# Feruloylquinic acid

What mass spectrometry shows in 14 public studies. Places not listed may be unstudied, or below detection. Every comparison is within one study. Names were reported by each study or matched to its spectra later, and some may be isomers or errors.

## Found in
- urine (Homo sapiens)	2 studies
- grain (Oryza sativa)	2 studies
- leaf (Amaranthus caudatus)	1 study
- seed (Amaranthus caudatus)	1 study
- feces (Homo sapiens)	1 study
- leaf (Plantago lanceolata)	1 study
- shoot (Secale cereale)	1 study
- fruit (Solanum lycopersicum)	1 study
- leaf (Solanum lycopersicum)	1 study
- whole plant (Spirodela polyrhiza)	1 study
- root (Triticum aestivum)	1 study

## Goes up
- feces of female C57BL/6J mice | antibiotic treatment vs untreated | quantified only in antibiotics (n=8)
- mature unmilled grains of Asian rice (Oryza sativa) varieties | black rice varieties vs brown rice varieties | 13× (n=4)
- mature unmilled grains of Asian rice (Oryza sativa) varieties | red rice varieties vs brown rice varieties | 3.1× (n=4)
- mature unmilled grains of Asian rice (Oryza sativa) varieties | black rice varieties vs red rice varieties | 3.1× (n=24)
- dehusked grain of Hassawi red rice (Oryza sativa) | multiplex Hd2/Hd4/Hd5/GS3/GN1a/Sd1 mutant vs wild type | 2× (n=3)

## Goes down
- leaves of 2-month-old greenhouse-grown Amaranthus cruentus plants | cultivar Hopi Red Dye vs Golden Giant | 2.8× (n=3)
- urine (spot and 24-h) of adults in an inpatient feeding trial | ultra-processed diet vs unprocessed diet (2 weeks each, crossover) | 2.5× (n=20)